== Positive-mode LC-MS metabolites in 24-hour urine of adults with primary adrenal insufficiency on hydrocortisone ==

The urine came from 24-hour collections in adults with primary adrenal insufficiency, a condition in which the adrenal glands fail to make cortisol and hydrocortisone tablets replace it. In a crossover trial each person received the same daily dose as a once-daily dual-release tablet and as conventional tablets three times daily, with standardized meals on the collection day. Reversed-phase liquid chromatography-mass spectrometry in positive ion mode was used, and the list pools both regimens.

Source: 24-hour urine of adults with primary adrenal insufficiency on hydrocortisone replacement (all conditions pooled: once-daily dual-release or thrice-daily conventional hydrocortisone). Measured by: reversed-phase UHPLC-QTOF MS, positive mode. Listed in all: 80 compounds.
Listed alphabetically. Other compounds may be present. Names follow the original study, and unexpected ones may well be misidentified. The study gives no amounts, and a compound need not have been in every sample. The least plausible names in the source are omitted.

- 1-Methyladenosine
- 1-Methylguanosine
- 3-Methylglutarylcarnitine
- 3-Methylhistamine
- 4-Guanidinobutanoic acid
- 4-Pyridoxic acid
- 5'-Methylthioadenosine
- 5-Hydroxyindoleacetic acid
- 5-Hydroxytryptophan
- 7-Methylguanine
- Acetaminophen
- Adenosine
- ADMA
- Anserine
- Asp-Leu
- Caffeine
- CAR 10:0
- CAR 10:1
- CAR 12:1
- CAR 14:1
- CAR 2:0
- CAR 3:0
- CAR 4:0
- CAR 5:0
- CAR 5:0;OH
- CAR 5:1
- CAR 6:0
- CAR 8:0
- CAR 8:1
- Carnitine
- Citrulline
- Creatine
- Cyclo(Ala-Pro)
- Cyclo(Leu-Pro)
- Deoxyadenosine
- Dihydrobiopterin
- GABA
- gamma-Glu-Ile
- gamma-Glu-Tyr
- Glutamine
- Glutarylcarnitine
- Gly-Pro
- Histidine
- Homoarginine
- Homocitrulline
- Hypoxanthine
- Indole-3-acetic acid
- Kynurenic acid
- Kynurenine
- Leucine or Isoleucine
- Lysine
- Methylmalonylcarnitine
- N-(3-Acetamidopropyl)pyrrolidin-2-one
- N-Acetylcarnosine
- N-Acetylproline
- N-Formylmethionine
- N2,N2-Dimethylguanosine
- N6,N6,N6-Trimethyllysine
- Nicotine
- Paraxanthine
- Phe-Ala
- Phe-Pro
- Phenylacetylglutamine
- Phenylalanylglutamic acid or gamma-Glutamylphenylalanine
- Pro-Hyp or Pyroglutamylvaline
- Proline
- Pyroglutamic acid
- Serotonin
- Succinyladenosine
- Succinylcarnitine
- Theobromine
- Threonine
- Trigonelline
- Trimethylamine N-oxide
- Tryptophan
- Tyrosine
- Uric acid
- Uridine or Pseudouridine
- Valine
- Xanthine

Several compounds come from outside the body: caffeine with its metabolites paraxanthine and theobromine, nicotine, and acetaminophen, reflecting what participants consumed. Modified nucleosides such as 1-methyladenosine and N2,N2-dimethylguanosine, short-chain acylcarnitines and trimethylamine N-oxide are typical urinary excretion products.